## 3-Methylcatechol sulfate

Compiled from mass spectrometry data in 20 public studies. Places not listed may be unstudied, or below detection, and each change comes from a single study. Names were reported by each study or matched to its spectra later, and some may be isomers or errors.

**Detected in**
  blood plasma (Homo sapiens) — 10 studies
  blood serum (Homo sapiens) — 6 studies
  urine (Homo sapiens) — 3 studies
  breast milk (Homo sapiens) — 1 study
  skin (Homo sapiens) — 1 study

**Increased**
  ultra-processed diet vs unprocessed diet (2 weeks each, crossover) [fasting blood plasma of adults in an inpatient feeding trial]: 4.1x (n=20)
  ultra-processed diet vs unprocessed diet (2 weeks each, crossover) [urine (spot and 24-h) of adults in an inpatient feeding trial]: 37x (n=20)

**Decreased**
  acute GvHD onset vs no GvHD, both after allogeneic stem cell transplant [EDTA blood plasma of adults]: 12x (n=12)
  transplant recipients at acute GvHD onset vs healthy sibling donors [EDTA blood plasma of adults]: 15x (n=12)